# Positive-ion lipid profile of wild-type Mycolicibacterium smegmatis mc2 155 cells

Wild-type M. smegmatis mc2 155 was grown to mid-log phase in 7H9 medium with kanamycin, and the washed cells were extracted with methyl-tert-butyl ether and methanol. The extracts were run by C30 reverse-phase LC-MS/MS in positive ion mode, which favours neutral lipids such as triacylglycerols and isoprenoid quinones.

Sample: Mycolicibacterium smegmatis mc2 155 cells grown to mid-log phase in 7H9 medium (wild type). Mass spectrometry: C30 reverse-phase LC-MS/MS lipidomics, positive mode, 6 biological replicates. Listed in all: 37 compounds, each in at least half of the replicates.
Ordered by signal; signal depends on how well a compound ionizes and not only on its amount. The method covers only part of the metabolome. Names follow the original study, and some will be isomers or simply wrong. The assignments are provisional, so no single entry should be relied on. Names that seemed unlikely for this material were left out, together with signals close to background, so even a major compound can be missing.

| rank | name |
| --- | --- |
| 1 | TG 56:1 |
| 2 | TG 50:2 |
| 3 | TG 51:1 |
| 4 | TG 53:1 |
| 5 | TG 48:2 |
| 6 | TG 52:1 |
| 7 | TG 49:1 |
| 8 | TG 51:2 |
| 9 | Menaquinone-9 |
| 10 | Valine |
| 11 | TG 18:0_18:1_19:0 |
| 12 | TG 16:0_16:0_19:0 |
| 13 | TG 49:2 |
| 14 | Dihydromenaquinone 9 |
| 15 | Ac1PIM1 55:2 |
| 16 | DG 32:0 |
| 17 | TG 16:1_18:1_19:0 |
| 18 | TG 16:0_17:0_19:0 |
| 19 | CL 16:0_16:1_18:1_18:1 |
| 20 | Alpha-mycolic acid C79 |
| 21 | Thymine |
| 22 | CL 14:0_16:1_18:1_18:1 |
| 23 | Ac1PIM1 50:2 |
| 24 | Nicotinamide |
| 25 | Tryptophan |
| 26 | Ergothioneine |
| 27 | Hercynine |
| 28 | Biotin |
| 29 | Proline |
| 30 | Leucine |
| 31 | TG 18:1_18:1_19:0 |
| 32 | CL 16:1_18:0_18:1_18:1 |
| 33 | CL 16:0_16:1_16:1_16:1 |
| 34 | Ac1PIM1 49:1 |
| 35 | 4-Aminobenzoic acid |
| 36 | 5-Aminolevulinic acid |
| 37 | Mycobactin 20:1 Fe |

Triacylglycerols dominate the list, and many carry 19:0 chains, consistent with tuberculostearic acid. Menaquinone-9 and its dihydro form, the main respiratory quinones of mycobacteria, rank high. Ergothioneine and its precursor hercynine, an alpha-mycolic acid and acylated PIM1 species also appear, all typical of mycobacteria.